# PE 30:0

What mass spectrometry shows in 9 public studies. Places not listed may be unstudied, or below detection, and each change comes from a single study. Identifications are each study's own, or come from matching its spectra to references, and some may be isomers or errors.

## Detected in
cultured cells (Pseudomonas aeruginosa)	2 studies
cultured cells (Bacteroides fragilis)	1 study
young adult (Caenorhabditis elegans)	1 study
heart left ventricle (Homo sapiens)	1 study
breast milk (Homo sapiens)	1 study
cultured cells (Saccharomyces cerevisiae)	1 study
ocean water column (microbial community)	1 study

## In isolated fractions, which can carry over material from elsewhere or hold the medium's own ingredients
cultured cells, extracellular vesicles (Bacillus cereus)	1 study